**Metabolites identified in duck (Anas platyrhynchos) jejunal mucosa by negative-mode LC-MS**

Jejunal mucosa was taken from ducks that differed in feed efficiency, meaning how much body weight they gain per unit of feed, and analysed together by untargeted reversed-phase liquid chromatography–mass spectrometry in negative ion mode. The jejunum is the main site of nutrient digestion and absorption in the small intestine, and its mucosa is made up largely of absorptive epithelial cells. This page lists the compounds that were named, without amounts.

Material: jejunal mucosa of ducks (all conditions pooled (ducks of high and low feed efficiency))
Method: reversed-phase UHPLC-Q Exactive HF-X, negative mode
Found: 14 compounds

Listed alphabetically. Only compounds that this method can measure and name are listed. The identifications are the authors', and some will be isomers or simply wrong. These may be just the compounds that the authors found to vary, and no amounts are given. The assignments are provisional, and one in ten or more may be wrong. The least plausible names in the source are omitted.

Cer 18:1;O2/16:0
Cer 34:1;O2
Docosahexaenoic acid
Docosapentaenoic acid
LPS 18:0
PE 34:1
PE 34:2
PE 36:1
PE 36:2
PE 36:3
PE 36:4
PE 38:4
PE 38:5
S-Lactoylglutathione

Most of the named compounds are membrane lipids, mainly phosphatidylethanolamines with 34 to 38 acyl carbons, together with ceramides and lysophosphatidylserine. The long-chain polyunsaturated fatty acids docosahexaenoic and docosapentaenoic acid were also identified. S-lactoylglutathione is an intermediate of the glyoxalase pathway, which detoxifies methylglyoxal produced during glycolysis.